**Glu-Ile**

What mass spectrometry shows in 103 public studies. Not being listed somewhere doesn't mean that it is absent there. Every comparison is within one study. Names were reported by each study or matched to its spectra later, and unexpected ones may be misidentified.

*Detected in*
* feces (Mus musculus); 13 studies
* feces (Homo sapiens); 8 studies
* blood serum (Mus musculus); 8 studies
* colon contents (Mus musculus); 6 studies
* saliva (Homo sapiens); 4 studies
* rumen fluid (Bos taurus); 3 studies
* cecal contents (Mus musculus); 3 studies
* liver (Mus musculus); 3 studies
* blood plasma (Mus musculus); 3 studies
* blood plasma (Homo sapiens); 2 studies
* cecal contents (Rattus norvegicus); 2 studies
* feces (Rattus norvegicus); 2 studies
* intestinal contents (Acrossocheilus fasciatus); 1 study
* whole body (Anopheles coluzzii with Plasmodium falciparum); 1 study
* liver (Aquarana catesbeiana); 1 study
* whole plant (Arabidopsis thaliana); 1 study
* leaf (Arabidopsis thaliana); 1 study
* leaf (Arabidopsis thaliana with Pseudomonas syringae); 1 study
* fruiting body (Auricularia heimuer); 1 study
* cultured cells (Auxenochlorella pyrenoidosa); 1 study
* cultured cells (Bacillus siamensis); 1 study
* rumen fluid (Bos grunniens); 1 study
* rectal contents (Bos taurus); 1 study
* testis (Capra hircus); 1 study
* rumen fluid (Capra hircus); 1 study
* seed (Chenopodium album); 1 study
* seed (Chenopodium formosanum); 1 study
* seed (Chenopodium quinoa); 1 study
* pistil (Clematis); 1 study
* CHO cells (Cricetulus griseus); 1 study
* hepatopancreas (Eriocheir sinensis); 1 study
* cultured cells (Escherichia coli); 1 study
* root (Fragaria x ananassa); 1 study
* blood plasma (Gallus gallus); 1 study
* cecal contents (Gallus gallus); 1 study
* root (Glycine max); 1 study
* seed (Glycine max); 1 study
* stem (Glycine max); 1 study
* myometrium (Homo sapiens); 1 study
* colorectal tumor (Homo sapiens); 1 study
* blood serum (Homo sapiens); 1 study
* hemolymph (Macrobrachium rosenbergii); 1 study
* intestinal contents (Micropterus salmoides); 1 study
* heart left ventricle (Mus musculus); 1 study
* feces (Mus musculus with Limosilactobacillus fermentum); 1 study
* feces (Mus musculus with Saccharomyces boulardii); 1 study
* colon (Mus musculus); 1 study
* colonic contents (Mus musculus); 1 study
* kidney (Mus musculus); 1 study
* rumen fluid (Ovis aries); 1 study
* colonic contents (Ovis aries); 1 study
* hemolymph (Plagiodera versicolora); 1 study
* leaf (Populus deltoides); 1 study
* phloem (Populus deltoides); 1 study
* esophagus (Rattus norvegicus); 1 study
* liver (Rattus norvegicus); 1 study
* blood serum (Rattus norvegicus); 1 study
* cultured cells (Salmonella enterica); 1 study
* liver (Silurus meridionalis); 1 study
* intestinal contents (Siniperca chuatsi); 1 study
* fruit (Solanum lycopersicum); 1 study
* cultured cells (Streptomyces ambofaciens); 1 study
* feces (Trachemys scripta elegans); 1 study
* fermented vegetable (microbial community with Brassica napus with Allium chrysanthum); 1 study

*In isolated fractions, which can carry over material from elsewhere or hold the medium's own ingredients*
* cultured cells, culture medium (Akkermansia muciniphila); 1 study
* cultured cells, culture medium (Enterococcus faecium); 1 study
* synthetic bacterial community culture, culture medium (microbial community); 1 study

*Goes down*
* intestinal Muc2 knockout vs wild type, both with cerulein-induced acute pancreatitis, in cecal contents of mice: 1.6x (n=5)
* fermentation day 5 vs day 0, in Huang Suan fermented vegetable made from young rapeseed pods and Allium chrysanthum: 2.5x (n=3)
* fermentation day 10 vs day 0, in Huang Suan fermented vegetable made from young rapeseed pods and Allium chrysanthum: 20x (n=3)
* fermentation day 15 vs day 0, in Huang Suan fermented vegetable made from young rapeseed pods and Allium chrysanthum: 4.2x (n=3)
* fermentation day 20 vs day 0, in Huang Suan fermented vegetable made from young rapeseed pods and Allium chrysanthum: 5.4x (n=3)
* high vs low milk yield in long-lived cows, in rectal contents of long-lived dairy cows: 3.1x (n=8)